Title: Intracellular metabolites of enterotoxigenic Escherichia coli in mid-log phase in LB broth

Enterotoxigenic Escherichia coli (ETEC) causes watery diarrhoea by making heat-labile and/or heat-stable enterotoxins and adhering to the small intestine through colonization factors. Two clinical ETEC isolates were grown aerobically in LB broth at 37 °C and sampled after 3 h, in mid-logarithmic growth. Cells were collected by fast filtration, washed and snap-frozen, and their metabolites were extracted in hot aqueous ethanol. The extracts were profiled by untargeted reversed-phase UPLC-MS.

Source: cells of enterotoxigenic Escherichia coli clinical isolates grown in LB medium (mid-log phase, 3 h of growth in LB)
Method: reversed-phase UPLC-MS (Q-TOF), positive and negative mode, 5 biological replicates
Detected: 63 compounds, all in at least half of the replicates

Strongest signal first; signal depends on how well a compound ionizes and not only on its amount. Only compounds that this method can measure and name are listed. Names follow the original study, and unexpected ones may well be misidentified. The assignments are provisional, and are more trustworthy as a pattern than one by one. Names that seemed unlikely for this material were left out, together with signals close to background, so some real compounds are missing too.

1. Valine
2. Adenosine
3. Hypoxanthine
4. Adenine
5. Phenylalanine
6. Glutathione disulfide
7. Tryptophan
8. Nicotinic acid
9. AMP
10. Arginine
11. Tyrosine
12. Pyroglutamic acid
13. Leucine
14. Myristic acid
15. Glutamic acid
16. Pantothenic acid
17. Uridine
18. Guanosine
19. Isoleucine
20. Leu-Ala
21. Glucose
22. Palmitoleic acid
23. Inosine
24. Xanthine
25. Proline
26. cAMP
27. Methionine
28. Citric acid
29. Pyridoxamine
30. Cytosine
31. Glutamine
32. Cytidine
33. Malic acid
34. FMN
35. FAD
36. Trehalose  found in 3 of 5
37. Alanine
38. CMP
39. Glutathione
40. Aspartic acid
41. Riboflavin
42. Succinic acid
43. dAMP
44. GABA
45. Pyridoxal 5'-phosphate
46. Histidine
47. NADH
48. UDP
49. Xanthosine
50. Diaminopimelic acid
51. 3-Methyl-2-oxovaleric acid
52. Betaine  found in 3 of 5
53. GMP
54. Phosphoserine
55. Asparagine
56. N-Formylmethionine
57. UMP  found in 3 of 5
58. Lactic acid
59. CTP
60. Glucose 1-phosphate
61. Ribose 5-phosphate
62. Thymidine  found in 3 of 5
63. Glucosamine 6-phosphate

The strongest signals come from amino acids such as valine, phenylalanine and tryptophan, and from purine nucleosides and bases, namely adenosine, hypoxanthine and adenine. Glutathione disulfide also ranks high, while the reduced form is weak. In this untargeted survey, intensity depends on how well each compound ionizes, so the ranking does not show relative amounts. The replicates are repeat cultures of two isolates, not five independent strains.